Human red blood cells compared with blood plasma: polar metabolites (positive-mode HILIC LC-MS)

Heparinized venous blood from healthy fasting adults was separated by low-speed centrifugation into plasma and red blood cells. Each fraction was quenched in cold methanol, and its polar metabolites were measured by hydrophilic-interaction LC-MS in positive ion mode. Red cells carry no nucleus or mitochondria but keep a large pool of energy and antioxidant metabolites, while plasma carries nutrients and waste in transit between tissues.

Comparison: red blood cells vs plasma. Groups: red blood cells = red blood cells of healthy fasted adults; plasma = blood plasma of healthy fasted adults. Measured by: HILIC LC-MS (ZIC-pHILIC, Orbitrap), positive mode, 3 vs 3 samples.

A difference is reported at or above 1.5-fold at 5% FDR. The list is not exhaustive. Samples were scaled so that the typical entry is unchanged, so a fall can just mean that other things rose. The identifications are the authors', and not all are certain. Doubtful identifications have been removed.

Of 75 compounds tested, 18 were higher and 7 lower in “red blood cells” than in “plasma”.

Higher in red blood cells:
compound	factor
Glutathione disulfide	240-fold
Ophthalmic acid	200-fold
NADP+	98-fold
ATP	52-fold
S-Methylergothioneine	45-fold
NAD+	26-fold
ADP	24-fold
IMP	23-fold
NADH	19-fold
AMP	17-fold
GDP-glucose	16-fold
Ergothioneine	16-fold
Nicotinamide	13-fold
N-Acetylglucosamine	8.3-fold
NADPH	6.6-fold
Hercynine	5.7-fold
Trimethyllysine	4.6-fold
CAR 3:0	4.4-fold

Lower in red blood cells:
compound	factor
Adenosine	16-fold
N-Acetylarginine	3.3-fold
Kynurenine	2.5-fold
Tryptophan	2.4-fold
Hippuric acid	2.2-fold
Histidine	2.1-fold
Arginine	1.8-fold

Red cells are richer in adenine nucleotides and in the nicotinamide cofactors NAD+, NADH, NADP+ and NADPH. They are also richer in glutathione disulfide, ophthalmic acid, and ergothioneine together with hercynine and S-methylergothioneine. Plasma is higher in free amino acids such as tryptophan, histidine and arginine, and in kynurenine, hippuric acid and adenosine. Both fractions stood at room temperature during separation, so oxidized glutathione may partly arise during handling.